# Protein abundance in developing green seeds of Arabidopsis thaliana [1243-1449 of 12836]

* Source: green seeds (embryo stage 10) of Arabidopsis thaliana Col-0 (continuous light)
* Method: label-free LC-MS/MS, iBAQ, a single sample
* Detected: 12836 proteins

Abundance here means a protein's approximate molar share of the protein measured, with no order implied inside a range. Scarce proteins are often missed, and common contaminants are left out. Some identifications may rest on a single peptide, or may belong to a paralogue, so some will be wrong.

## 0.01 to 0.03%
* 4CL1, 4-coumarate--CoA ligase 1 [Q42524]
* AAC2, ADP,ATP carrier protein 2, mitochondrial [P40941]
* AAE1, Butanoate--CoA ligase AAE1 [F4HUK6]
* AAE3, Oxalate--CoA ligase [Q9SMT7]
* AATP2, ADP,ATP carrier protein 2, chloroplastic [P92935]
* ABCE2, ABC transporter E family member 2 [Q8LPJ4]
* ACLB-1, ATP-citrate synthase beta chain protein 1 [Q9C522]
* AGAL1, Alpha-galactosidase 1 [Q9FT97]
* AGD5, ADP-ribosylation factor GTPase-activating protein AGD5 [Q9FL69]
* ALDH3H1, Aldehyde dehydrogenase family 3 member H1 [Q70DU8]
* APF2, Aspartyl protease family protein 2 [Q9LNJ3]
* APS1, ATP sulfurylase 1, chloroplastic [Q9LIK9]
* ARP4, Actin-related protein 4 [Q84M92]
* AT1G03230
* At1g05350, Ubiquitin-like modifier-activating enzyme 5 [O23034]
* At1g09500, AT1G09500 protein [AT1G09500]
* At1g09870, Multiple inositol polyphosphate phosphatase 1 [AT1G09870]
* At1g13607, Defensin-like protein 286 [Q2L6T6]
* At1g22430, Alcohol dehydrogenase-like 1 [Q9SK86]
* At1g26690, Transmembrane emp24 domain-containing protein p24delta9 [Q9LQY3]
* At1g29040, 50S ribosomal protein L34 [AT1G29040]
* At1g30700, Berberine bridge enzyme-like 8 [Q9SA85]
* At1g48610, Putative DNA-binding protein At1g48610 [Q94AD1]
* At1g52510, (thale cress) hypothetical protein [AT1G52510]
* At1g63290, Ribulose-phosphate 3-epimerase [AT1G63290]
* At1g67360, REF/SRPP-like protein At1g67360 [Q9FYF7]
* At1g75680, Endoglucanase 10 [Q8LCP6]
* At1g77670, At1g77670 [AT1G77670]
* At2g18110, Elongation factor 1-delta 2 [Q9SI20]
* At2g21530, At2g21530 [AT2G21530]
* At2g22620, rhamnogalacturonan endolyase [AT2G22620]
* At2g24280, Alpha/beta-Hydrolases superfamily protein [AT2G24280]
* At2g32520, Alpha/beta-Hydrolases superfamily protein [AT2G32520]
* At2g33845, Expressed protein [AT2G33845]
* At2g37660, Uncharacterized protein At2g37660, chloroplastic [O80934]
* At2g45640, Histone deacetylase complex subunit SAP18 [O64644]
* At3g03100, Probable NADH dehydrogenase [ubiquinone] 1 alpha subcomplex subunit 12 [Q9M9M9]
* At3g08740, Elongation factor P (EF-P) family protein [AT3G08740]
* At3g12050, Uncharacterized protein At3g12050 [AT3G12050]
* At3g20670, Probable histone H2A.2 [Q9LHQ5]
* At3g23600, Dienelactone hydrolase domain-containing protein [AT3G23600]
* At3g27570, AT3g27570/MMJ24_12 [AT3G27570]
* At4g13780, Methionine--tRNA ligase, cytoplasmic [Q9SVN5]
* At4g14930, (thale cress) hypothetical protein [AT4G14930]
* At4g18810, NAD(P)-binding Rossmann-fold superfamily protein [AT4G18810]
* At4g26220, Probable caffeoyl-CoA O-methyltransferase At4g26220 [Q9C5D7]
* AT4G29520
* At5g03820, GDSL esterase/lipase At5g03820 [Q9LZC5]
* AT5G04750
* At5g06290, 2-Cys peroxiredoxin BAS1-like, chloroplastic [Q9C5R8]
* At5g07830, Heparanase-like protein 1 [Q9FF10]
* AT5G08060
* At5g08100, Isoaspartyl peptidase/L-asparaginase 1 [P50287]
* AT5G08580
* At5g11560, ER membrane protein complex subunit 1 [AT5G11560]
* At5g11770, NADH dehydrogenase [ubiquinone] iron-sulfur protein 7, mitochondrial [Q42577]
* At5g16810, Protein kinase domain-containing protein [AT5G16810]
* At5g17000, 2-alkenal reductase [NAD(P)(+)] [AT5G17000]
* At5g17530, phosphoglucomutase (alpha-D-glucose-1,6-bisphosphate-dependent) [AT5G17530]
* At5g22020, At5g22020 [AT5G22020]
* AT5G36210
* At5g38830, Cysteine--tRNA ligase 2, cytoplasmic [B3LFA4]
* AT5G41970
* At5g44380, Berberine bridge enzyme-like 24 [Q9FKV0]
* At5g46230, Uncharacterized protein At5g46230 [AT5G46230]
* AT5G51410
* AT5G56350
* At5g61510, Probable quinone oxidoreductase [AT5G61510]
* At5g65750, 2-oxoglutarate dehydrogenase, E1 component [AT5G65750]
* BCAT3, Branched-chain-amino-acid aminotransferase 3, chloroplastic [Q9M401]
* BCE2, Lipoamide acyltransferase component of branched-chain alpha-keto acid dehydrogenase complex, mitochondrial [Q9M7Z1]
* BGAL3, Beta-galactosidase 3 [Q9SCV9]
* BGAL5, Beta-galactosidase 5 [Q9MAJ7]
* BGLU40, Beta-glucosidase 40 [Q9FZE0]
* CAD1, Probable cinnamyl alcohol dehydrogenase 1 [Q9CAI3]
* CAS1, Cycloartenol synthase [P38605]
* CATHB2, Cathepsin B-like protease 2 [Q93VC9]
* CBF5, H/ACA ribonucleoprotein complex subunit 4 [Q9LD90]
* CCT6B, T-complex protein 1 subunit zeta 2 [Q8L7N0]
* CHI3, Probable chalcone--flavanone isomerase 3 [Q8VZW3]
* CHY1, 3-hydroxyisobutyryl-CoA hydrolase 1 [Q9LKJ1]
* COX5B-1, Cytochrome c oxidase subunit 5b-1, mitochondrial [Q9LW15]
* CP29A, 29 kDa ribonucleoprotein, chloroplastic [Q43349]
* CPEFG, Elongation factor G, chloroplastic [Q9SI75]
* CPK3, Calcium-dependent protein kinase 3 [Q42479]
* CURT1A, Protein CURVATURE THYLAKOID 1A, chloroplastic [O04616]
* CYC1-1, Cytochrome c1 1, heme protein, mitochondrial [Q9LK29]
* CYP98A3, Cytochrome P450 98A3 [O22203]
* CYSTM7, Protein CYSTEINE-RICH TRANSMEMBRANE MODULE 7 [O22802]
* CYT1, Mannose-1-phosphate guanylyltransferase 1 [O22287]
* DEGP1, Protease Do-like 1, chloroplastic [O22609]
* DEK3, DEK domain-containing chromatin-associated protein 3 [Q9SUA1]
* DHS2, Phospho-2-dehydro-3-deoxyheptonate aldolase 2, chloroplastic [Q00218]
* DJ1D, Protein DJ-1 homolog D [Q9M8R4]
* DMP2, Protein DMP2 [Q9LVF1]
* DRP1A, Phragmoplastin DRP1A [P42697]
* DRP2B, Dynamin-2B [Q9LQ55]
* ECH2, Enoyl-CoA hydratase 2, peroxisomal [Q8VYI3]
* EIF4A3, Eukaryotic initiation factor 4A-III homolog [Q94A52]
* EMB1241 [AT5G17710]
* EMB3004, Bifunctional 3-dehydroquinate dehydratase/shikimate dehydrogenase, chloroplastic [Q9SQT8]
* ENODL13, Early nodulin-like protein 13 [Q8LC95]
* ERF1-2, Eukaryotic peptide chain release factor subunit 1-2 [Q9LPV8]
* FAH, Fumarylacetoacetase [Q8RW90]
* FDH, 3-ketoacyl-CoA synthase 10 [Q570B4]
* FH8, Formin-like protein 8 [O04532]
* FTSH5, ATP-dependent zinc metalloprotease FTSH 5, chloroplastic [Q9FH02]
* GDH3, Glycine cleavage system H protein 3, mitochondrial [Q9LQL0]
* GLN2, Glutamine synthetase, chloroplastic/mitochondrial [Q43127]
* GNAT8, GCN5-related N-acetyltransferase 8 [Q9ZV06]
* GPX2, Probable glutathione peroxidase 2 [O04922]
* GSDA, Guanosine deaminase [Q94BU8]
* HEXO1, Beta-hexosaminidase 1 [A7WM73]
* HGO, Homogentisate 1,2-dioxygenase [Q9ZRA2]
* HPR, Glycerate dehydrogenase HPR, peroxisomal [Q9C9W5]
* HPR3, Glyoxylate/hydroxypyruvate reductase HPR3 [Q9LE33]
* HS1, Stress-response A/B barrel domain-containing protein HS1 [Q9LUV2]
* HSP70-3, Heat shock 70 kDa protein 3 [O65719]
* HSP70-9, Heat shock 70 kDa protein 9, mitochondrial [Q8GUM2]
* HST, Shikimate O-hydroxycinnamoyltransferase [Q9FI78]
* IBI1, Aspartate--tRNA ligase 2, cytoplasmic [Q9M084]
* ICL, Isocitrate lyase [P28297]
* IMDH1, 3-isopropylmalate dehydrogenase 1, chloroplastic [Q9FMT1]
* IMPA1, Importin subunit alpha-1 [Q96321]
* IPMS2, 2-isopropylmalate synthase 2, chloroplastic [Q9C550]
* ISA3, Isoamylase 3, chloroplastic [Q9M0S5]
* ISS1, Aromatic aminotransferase ISS1 [Q9C969]
* KO, Ent-kaurene oxidase, chloroplastic [Q93ZB2]
* LACS1, Long chain acyl-CoA synthetase 1 [O22898]
* LAP2, Leucine aminopeptidase 2, chloroplastic [Q944P7]
* LEA14, Probable desiccation-related protein LEA14 [O03983]
* LEA6, Late embryogenesis abundant protein 6 [Q39138]
* LTPG6, Non-specific lipid transfer protein GPI-anchored 6 [F4I082]
* MIRO1, Mitochondrial Rho GTPase 1 [Q8RXF8]
* MSR4, Peptide methionine sulfoxide reductase A4, chloroplastic [P54150]
* MUR1, GDP-mannose 4,6 dehydratase 2 [P93031]
* NAA15, N-terminal acetyltransferase A complex auxiliary subunit NAA15 [Q8VZM1]
* NAD7, NADH dehydrogenase [ubiquinone] iron-sulfur protein 2 [P93306]
* NAD9, NADH dehydrogenase [ubiquinone] iron-sulfur protein 3 [Q95748]
* NAGK, Acetylglutamate kinase, chloroplastic [Q9SCL7]
* NFYB6, Nuclear transcription factor Y subunit B-6 [Q84W66]
* NIT4, Bifunctional nitrilase/nitrile hydratase NIT4 [P46011]
* NOP56 [AT1G56110]
* NSF, Vesicle-fusing ATPase [Q9M0Y8]
* OOP, Organellar oligopeptidase A, chloroplastic/mitochondrial [Q94AM1]
* ORP3C, Oxysterol-binding protein-related protein 3C [Q93Y40]
* P4H5, Prolyl 4-hydroxylase 5 [Q24JN5]
* PAE3, Pectin acetylesterase 3 [O80731]
* PAO, Pheophorbide a oxygenase, chloroplastic [Q9FYC2]
* PAP26, Bifunctional purple acid phosphatase 26 [Q949Y3]
* PDF2.2, Defensin-like protein 2 [Q39182]
* PDIL1-3, Protein disulfide isomerase-like 1-3 [Q8VX13]
* PDIL1-6, Protein disulfide isomerase-like 1-6 [Q66GQ3]
* PFP-ALPHA1, Pyrophosphate--fructose 6-phosphate 1-phosphotransferase subunit alpha 1 [Q9SYP2]
* PGM1, 2,3-bisphosphoglycerate-independent phosphoglycerate mutase 1 [O04499]
* PHOS34, Universal stress protein PHOS34 [Q8L4N1]
* PIN1, Peptidyl-prolyl cis-trans isomerase Pin1 [Q9SL42]
* PIP1-3, Aquaporin PIP1-3 [Q08733]
* PP2A4, Serine/threonine-protein phosphatase PP2A-4 catalytic subunit [P48578]
* PPC1, Phosphoenolpyruvate carboxylase 1 [Q9MAH0]
* PPT1, Phosphoenolpyruvate/phosphate translocator 1, chloroplastic [Q8RXN3]
* PREP1, Presequence protease 1, chloroplastic/mitochondrial [Q9LJL3]
* PSAN, Photosystem I reaction center subunit N, chloroplastic [P49107]
* PVA11, Vesicle-associated protein 1-1 [Q8VZ95]
* QCR6-1, Cytochrome b-c1 complex subunit 6-1, mitochondrial [Q0WWE3]
* RAD23C, Ubiquitin receptor RAD23c [Q84L31]
* RER4, Protein RETICULATA-RELATED 4, chloroplastic [Q94CJ5]
* RFNR2, Ferredoxin--NADP reductase, root isozyme 2, chloroplastic [Q9S9P8]
* RH38, DEAD-box ATP-dependent RNA helicase 38 [Q93ZG7]
* RNS2, Ribonuclease 2 [P42814]
* rpl14, Large ribosomal subunit protein uL14c [P56792]
* RPL17A, Large ribosomal subunit protein uL22z [Q93VI3]
* RPL34A, Large ribosomal subunit protein eL34z [Q42351]
* RPN3A, 26S proteasome non-ATPase regulatory subunit 3 homolog A [Q9LNU4]
* RPN8A, 26S proteasome non-ATPase regulatory subunit 7 homolog A [O24412]
* RPT4A, 26S proteasome regulatory subunit 10B homolog A [Q9SEI3]
* RSZ22, Serine/arginine-rich splicing factor RSZ22 [O81126]
* SBE2.2, 1,4-alpha-glucan-branching enzyme 2-2, chloroplastic/amyloplastic [Q9LZS3]
* SDH, Sorbitol dehydrogenase [Q9FJ95]
* SEC24A, Protein transport protein SEC24 A [Q9SFU0]
* SR34, Serine/arginine-rich-splicing factor SR34 [O22315]
* SRP19, Signal recognition particle 19 kDa protein [Q943Z6]
* SSL9, Protein STRICTOSIDINE SYNTHASE-LIKE 9 [Q9M1J6]
* TIC32, Short-chain dehydrogenase TIC 32, chloroplastic [A2RVM0]
* TIC55, Protein TIC 55, chloroplastic [Q9SK50]
* TIP1-1, Aquaporin TIP1-1 [P25818]
* TL29, Thylakoid lumenal 29 kDa protein, chloroplastic [P82281]
* TMN7, Transmembrane 9 superfamily member 7 [Q9LIC2]
* TMN8, Transmembrane 9 superfamily member 8 [F4KIB2]
* TOM40-1, Mitochondrial import receptor subunit TOM40-1 [Q9LHE5]
* TRX2, Thioredoxin H2 [Q38879]
* TSB2, Tryptophan synthase beta chain 2, chloroplastic [P25269]
* TUBA1, Tubulin alpha-1 chain [P11139]
* TUBB7, Tubulin beta-7 chain [P29515]
* TUBB9, Tubulin beta-9 chain [P29517]
* TWN2, Valine--tRNA ligase, mitochondrial 1 [P93736]
* UBC30, Ubiquitin-conjugating enzyme E2 30 [Q9FKT3]
* UBC4, Ubiquitin-conjugating enzyme E2 4 [P42748]
* UEV1D, Ubiquitin-conjugating enzyme E2 variant 1D [Q9SVD7]
* UGD1, UDP-glucose 6-dehydrogenase 1 [Q9FZE1]
* UGT74F2, UDP-glycosyltransferase 74F2 [O22822]
* UMK3, UMP-CMP kinase 3 [O04905]
* UXS1, UDP-glucuronic acid decarboxylase 1 [Q8VZC0]
* VAMP721, Vesicle-associated membrane protein 721 [Q9ZTW3]
* VDAC4, Mitochondrial outer membrane protein porin 4 [Q9FKM2]
* VTC4, Inositol-phosphate phosphatase [Q9M8S8]
* Y14, RNA-binding protein Y14 [F4I9J7]